== Polar and primary metabolites in residues from predynastic Egyptian beer vats (c. 3600 BCE) ==

Residues from the interiors of two ceramic vats at a brewing installation of about 3600 BCE at Hierakonpolis, Egypt, were extracted with aqueous methanol. The extracts were trimethylsilylated and profiled by gas chromatography–mass spectrometry. This approach detects non-volatile compounds such as organic acids, amino acids, sugars and fatty acids. Barley and emmer wheat are thought to have been the main brewing grains at the site.

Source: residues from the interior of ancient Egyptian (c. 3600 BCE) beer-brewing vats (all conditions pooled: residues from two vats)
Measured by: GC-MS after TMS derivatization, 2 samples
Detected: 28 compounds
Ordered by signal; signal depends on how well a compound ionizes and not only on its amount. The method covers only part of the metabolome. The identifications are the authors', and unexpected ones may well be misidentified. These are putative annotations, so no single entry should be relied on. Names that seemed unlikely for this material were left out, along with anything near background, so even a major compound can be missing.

Phosphate
Proline
Succinic acid
Oxalic acid
Lactic acid
Stearic acid
Glycerol
Methylsuccinic acid
Palmitic acid
Suberic acid
Glutaric acid
2-Hydroxyisobutyric acid
Benzoic acid
Malic acid
Methylglutaric acid
Adipic acid
Protocatechuic acid
Caproic acid
Azelaic acid
Hydroxyisovaleric acid
Pimelic acid
Heptanoic acid
Citramalic acid
MG 16:0
Nonanoic acid
3-Hydroxybutyric acid
Pyroglutamic acid or Deoxyhexose
MG 18:0

Phosphate and proline stand well above the other compounds, followed by succinic, oxalic and lactic acids; succinic and lactic acids are familiar fermentation products. A series of saturated dicarboxylic acids is also present, including glutaric, adipic, pimelic, suberic and azelaic acids. These acids commonly form when fatty acids oxidize in aged organic residues, so part of the profile probably reflects long burial rather than the beer itself.